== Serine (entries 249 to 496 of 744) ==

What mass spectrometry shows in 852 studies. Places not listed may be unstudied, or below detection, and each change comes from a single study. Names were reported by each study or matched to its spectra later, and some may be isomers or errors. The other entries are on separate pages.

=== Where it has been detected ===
  Huh7 cells (Homo sapiens)  1 study
  H1792 cells (Homo sapiens)  1 study
  colostrum (Homo sapiens)  1 study
  dried blood spot (Homo sapiens)  1 study
  diabetic foot ulcer (Homo sapiens with Staphylococcus aureus)  1 study
  THLE-2 cells (Homo sapiens)  1 study
  left atrial appendage (Homo sapiens)  1 study
  monocytes (Homo sapiens)  1 study
  thrombus (Homo sapiens)  1 study
  nasal mucosa (Homo sapiens)  1 study
  adipose tissue (Homo sapiens)  1 study
  skin fibroblasts (Homo sapiens)  1 study
  tear fluid (Homo sapiens)  1 study
  platelets (Homo sapiens)  1 study
  A549 cells (Homo sapiens with Alphainfluenzavirus influenzae)  1 study
  glioma cells (Homo sapiens)  1 study
  pluripotent stem cells (Homo sapiens)  1 study
  definitive endoderm (Homo sapiens)  1 study
  kidney (Homo sapiens)  1 study
  biliary organoids (Homo sapiens)  1 study
  Hep3B cells (Homo sapiens)  1 study
  SH-SY5Y cells (Homo sapiens)  1 study
  AGS cells (Homo sapiens with Helicobacter pylori)  1 study
  AGS cells (Homo sapiens with Helicobacter pylori with Latilactobacillus sakei)  1 study
  AGS cells (Homo sapiens)  1 study
  corneal epithelial cells (Homo sapiens)  1 study
  corneal epithelial cells (Homo sapiens with Panax notoginseng)  1 study
  A2780/DDP cells (Homo sapiens)  1 study
  H1975 cells (Homo sapiens)  1 study
  breast (Homo sapiens)  1 study
  bronchial epithelial lining fluid (Homo sapiens)  1 study
  sputum (Homo sapiens)  1 study
  Ramos cells (Homo sapiens)  1 study
  B cells (Homo sapiens)  1 study
  B cells (Homo sapiens with Human gammaherpesvirus 4)  1 study
  PC-3M cells (Homo sapiens)  1 study
  ciPTEC cells (Homo sapiens)  1 study
  sweat (Homo sapiens)  1 study
  Calu-3 cells (Homo sapiens)  1 study
  blood plasma (Homo sapiens with Plasmodium falciparum)  1 study
  skin (Homo sapiens)  1 study
  HEK293T cells (Homo sapiens)  1 study
  patient-derived xenograft tumor (Homo sapiens with Mus musculus)  1 study
  breast tumor (Homo sapiens)  1 study
  meconium (Homo sapiens)  1 study
  leukocytes (Homo sapiens)  1 study
  HepaRG cells (Homo sapiens)  1 study
  cerebrospinal fluid (Homo sapiens with Trypanosoma brucei)  1 study
  blood plasma (Homo sapiens with Trypanosoma brucei)  1 study
  U-87 MG cells (Homo sapiens)  1 study
  U-373MG cells (Homo sapiens)  1 study
  MIA PaCa-2 cells (Homo sapiens)  1 study
  uterine fluid (Homo sapiens)  1 study
  SCC13 cells (Homo sapiens)  1 study
  semen (Homo sapiens)  1 study
  MCF-7 cells (Homo sapiens)  1 study
  HSC-3 cells (Homo sapiens)  1 study
  ciPTEC-14.4 cells (Homo sapiens)  1 study
  activated T cells (Homo sapiens)  1 study
  milk (Homo sapiens)  1 study
  glioblastoma xenograft (Homo sapiens with Mus musculus)  1 study
  nasal mucus (Homo sapiens)  1 study
  neuroepithelial stem cells (Homo sapiens)  1 study
  H9 embryonic stem cells (Homo sapiens)  1 study
  MOLT-16 cells (Homo sapiens)  1 study
  regulatory T cells (Homo sapiens)  1 study
  ascending aorta (Homo sapiens)  1 study
  colorectum (Homo sapiens)  1 study
  OVCAR-8 cells (Homo sapiens)  1 study
  786-O cells (Homo sapiens)  1 study
  pancreas (Homo sapiens)  1 study
  Panc 10.05 cells (Homo sapiens)  1 study
  leaf (Hordeum vulgare)  1 study
  grain (Hordeum vulgare)  1 study
  ISE6 cells (Ixodes scapularis)  1 study
  ISE6 cells (Ixodes scapularis with Anaplasma phagocytophilum)  1 study
  ISE6 cells (Ixodes scapularis with Borrelia burgdorferi)  1 study
  ISE6 cells (Ixodes scapularis with Rickettsia buchneri)  1 study
  leaf (Kandelia obovata)  1 study
  mycelium (Kitasatospora aureofaciens)  1 study
  cultured cells (Klebsiella pneumoniae)  1 study
  cultured cells (Komagataella phaffii)  1 study
  cultured cells (Lactiplantibacillus plantarum)  1 study
  shoot (Lavandula angustifolia)  1 study
  promastigotes (Leishmania lainsoni)  1 study
  axenic amastigotes (Leishmania lainsoni)  1 study
  whole plant (Lemna aequinoctialis)  1 study
  leaf (Lolium perenne)  1 study
  shoot (Lotus burttii)  1 study
  shoot (Lotus corniculatus)  1 study
  shoot (Lotus creticus)  1 study
  shoot (Lotus filicaulis)  1 study
  shoot (Lotus tenuis)  1 study
  shoot (Lotus uliginosus)  1 study
  bud (Lycium barbarum)  1 study
  forewing (Lycorma delicatula)  1 study
  anterior insular cortex (Macaca fascicularis)  1 study
  parietal cortex (Macaca fascicularis)  1 study
  primary visual cortex (Macaca fascicularis)  1 study
  colon (Macaca fascicularis)  1 study
  blood plasma (Macaca fascicularis with Plasmodium knowlesi)  1 study
  bone marrow plasma (Macaca fascicularis with Plasmodium knowlesi)  1 study
  blood plasma (Macaca mulatta with Plasmodium coatneyi)  1 study
  bone marrow plasma (Macaca mulatta with Plasmodium knowlesi)  1 study
  cerebrospinal fluid (Macaca mulatta with Plasmodium knowlesi)  1 study
  flower bud (Malus domestica)  1 study
  leaf (Medicago sativa)  1 study
  seed (Medicago truncatula)  1 study
  cultured cells (Mesorhizobium metallidurans)  1 study
  cultured cells (Mesotaenium endlicherianum)  1 study
  intestinal contents (Micropterus salmoides)  1 study
  duodenal contents (Mus musculus)  1 study
  jejunal contents (Mus musculus)  1 study
  ileal contents (Mus musculus)  1 study
  enthesis interstitial fluid (Mus musculus)  1 study
  lung (Mus musculus with Aspergillus fumigatus)  1 study
  brown adipocytes (Mus musculus)  1 study
  skin (Mus musculus)  1 study
  blood (Mus musculus)  1 study
  dorsal skin (Mus musculus)  1 study
  C2C12 cells (Mus musculus)  1 study
  heart left ventricle (Mus musculus)  1 study
  hepatocellular carcinoma (Mus musculus)  1 study
  eosinophils (Mus musculus)  1 study
  feces (Mus musculus with Rhizopus microsporus)  1 study
  mammary tumor (Mus musculus)  1 study
  jejunum (Mus musculus)  1 study
  tumor-associated macrophages (Mus musculus)  1 study
  frontal lobe (Mus musculus)  1 study
  KPC cells (Mus musculus)  1 study
  MSIE cells (Mus musculus)  1 study
  MC3T3-E1 cells (Mus musculus)  1 study
  mammary epithelial organoids (Mus musculus)  1 study
  proximal tubular epithelial cells (Mus musculus)  1 study
  colonic contents (Mus musculus)  1 study
  J2 macrophages (Mus musculus)  1 study
  J2 macrophages (Mus musculus with Cowpox virus)  1 study
  intestinal contents (Mus musculus with Escherichia coli)  1 study
  stomach (Mus musculus)  1 study
  small intestinal content (Mus musculus)  1 study
  lens (Mus musculus)  1 study
  lens fiber cells (Mus musculus)  1 study
  epididymal white adipose tissue (Mus musculus)  1 study
  skeletal muscle (Mus musculus)  1 study
  visceral white adipose tissue (Mus musculus)  1 study
  embryonic stem cells (Mus musculus)  1 study
  prostate (Mus musculus)  1 study
  placenta (Mus musculus)  1 study
  fetal serum (Mus musculus)  1 study
  Th1 cells (Mus musculus)  1 study
  entorhinal cortex (Mus musculus)  1 study
  primary visual cortex (Mus musculus)  1 study
  urine (Mus musculus)  1 study
  induced renal tubular epithelial cells (Mus musculus)  1 study
  mIMCD-3 cells (Mus musculus)  1 study
  uterus (Mus musculus)  1 study
  peritoneal macrophages (Mus musculus)  1 study
  hematopoietic stem cells (Mus musculus)  1 study
  renal cortex (Mus musculus)  1 study
  renal medulla (Mus musculus)  1 study
  macrophages (Mus musculus)  1 study
  striatum (Mus musculus)  1 study
  spleen (Mus musculus)  1 study
  spleen (Mus musculus with Vibrio parahaemolyticus)  1 study
  bone marrow stromal cells (Mus musculus)  1 study
  bone marrow monocytes (Mus musculus)  1 study
  testis (Mus musculus)  1 study
  cultured cells (Mycobacterium tuberculosis)  1 study
  leaf (Nicotiana benthamiana)  1 study
  leaf (Nicotiana tabacum with Enterobacter hormaechei)  1 study
  cultured cells (Nostoc sp.)  1 study
  head kidney monocytes/macrophages (Oreochromis niloticus)  1 study
  blood plasma (Oryctolagus cuniculus)  1 study
  longissimus dorsi muscle (Oryctolagus cuniculus)  1 study
  abdominal aorta (Oryctolagus cuniculus)  1 study
  developing grain (Oryza sativa)  1 study
  leaf (Oryza sativa)  1 study
  blood plasma (Ovis aries)  1 study
  rumen fluid (Ovis aries)  1 study
  colonic contents (Ovis aries)  1 study
  feces (Ovis aries)  1 study
  rumen contents (Ovis aries)  1 study
  milk (Ovis aries)  1 study
  root (Paeonia lactiflora)  1 study
  fruit (Panax ginseng)  1 study
  root (Panicum virgatum with Laccaria bicolor)  1 study
  feces (Panthera tigris altaica)  1 study
  rhizome (Paris polyphylla)  1 study
  gill (Penaeus vannamei)  1 study
  hepatopancreas (Penaeus vannamei)  1 study
  mycelium (Penicillium italicum)  1 study
  cultured cells (Phaeodactylum tricornutum)  1 study
  pod (Phaseolus vulgaris)  1 study
  mycelium (Phytophthora nicotianae)  1 study
  leaf (Pisum sativum)  1 study
  hemolymph (Plagiodera versicolora)  1 study
  fruiting body (Pleurotus geesteranus)  1 study
  phloem (Populus tremula)  1 study
  cambium (Populus tremula)  1 study
  expanding xylem (Populus tremula)  1 study
  mature xylem (Populus tremula)  1 study
  root (Populus tremula × Populus tremuloides)  1 study
  root (Populus trichocarpa)  1 study
  root (Populus x canescens)  1 study
  root (Populus x canescens with Paxillus involutus)  1 study
  cultured cells (Prochlorococcus marinus)  1 study
  stem (Prunus mume)  1 study
  stem (Prunus mume with Prunus persica)  1 study
  cultured cells (Prymnesium polylepis)  1 study
  cultured cells (Pseudomonas aeruginosa)  1 study
  brain (Rattus norvegicus)  1 study
  colon (Rattus norvegicus)  1 study
  myocardium (Rattus norvegicus)  1 study
  trigeminal nucleus caudalis (Rattus norvegicus)  1 study
  INS-1 cells (Rattus norvegicus)  1 study
  NRK-49F cells (Rattus norvegicus)  1 study
  lung (Rattus norvegicus)  1 study
  feces (Rhinolophus ferrumequinum)  1 study
  callus (Rhododendron bailiense)  1 study
  bark (Salix integra)  1 study
  bark (Salix miyabeana)  1 study
  flower (Salix songarica)  1 study
  leaf (Salix songarica)  1 study
  bark (Salix × jiangsuensis)  1 study
  gill (Scapharca subcrenata)  1 study
  shoot (Secale cereale)  1 study
  intestine (Seriola dumerili)  1 study
  midgut (Sesamia inferens)  1 study
  liver (Silurus meridionalis)  1 study
  intestinal contents (Siniperca chuatsi)  1 study
  ovary (Solanum lycopersicum)  1 study
  root (Sorghum bicolor)  1 study
  whole plant (Spirodela polyrhiza)  1 study
  biofilm (Staphylococcus aureus)  1 study
  cultured cells (Streptococcus pyogenes)  1 study
  cultured cells (Streptomyces clavuligerus)  1 study
  embryo (Strongylocentrotus purpuratus)  1 study
  blood plasma (Sus scrofa)  1 study
  Sertoli cells (Sus scrofa)  1 study
  biceps femoris muscle (Sus scrofa)  1 study
  cecal content (Sus scrofa)  1 study
  endometrium (Sus scrofa)  1 study
  colon contents (Sus scrofa)  1 study
  jejunum (Sus scrofa)  1 study
  placenta (Sus scrofa)  1 study
  liver (Sus scrofa)  1 study
  longissimus dorsi muscle (Sus scrofa)  1 study
  ileum (Sus scrofa)  1 study